== Positive-mode metabolites in peanut rhizosphere soil: peanut–oilseed rape rotation versus peanut monoculture ==

In a long-term field trial on acidic red soil in subtropical China, peanut (Arachis hypogaea) had been grown for eight years either alone every year or rotated with a winter crop of oilseed rape (Brassica campestris). Rhizosphere soil adhering to the roots of flowering peanut plants was collected and freeze-dried, then extracted with organic solvent. It was profiled by untargeted reverse-phase liquid chromatography–tandem mass spectrometry in positive ion mode, with compounds putatively annotated by spectral library matching.

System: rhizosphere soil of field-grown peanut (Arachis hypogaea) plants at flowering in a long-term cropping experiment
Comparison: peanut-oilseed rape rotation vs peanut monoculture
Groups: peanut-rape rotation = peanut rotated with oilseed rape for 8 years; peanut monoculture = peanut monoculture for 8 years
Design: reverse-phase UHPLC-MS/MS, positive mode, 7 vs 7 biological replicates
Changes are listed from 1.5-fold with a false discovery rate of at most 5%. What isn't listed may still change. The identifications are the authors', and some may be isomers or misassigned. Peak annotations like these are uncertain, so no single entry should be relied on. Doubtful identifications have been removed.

Of 31 compounds tested, 7 were higher and none lower in “peanut-rape rotation” than in “peanut monoculture”.

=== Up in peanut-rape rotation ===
Epicatechin — 25-fold, q=0.02
Pyropheophorbide a — 18-fold, q=0.001
Pheophorbide A — 8.1-fold, q=0.0002
Genistein — 7.9-fold, q=0.02
Formononetin — 6.1-fold, q=0.01
Daidzein — 6-fold, q=0.01
Medicarpin — 4.1-fold, q=0.02

Several of the higher compounds are isoflavonoids of the legume phenylpropanoid pathway: genistein, daidzein and formononetin, and the pterocarpan medicarpin derived from formononetin. Pheophorbide a and pyropheophorbide a are chlorophyll degradation products, which in soil most likely come from decaying plant material. All names are putative annotations from an untargeted survey.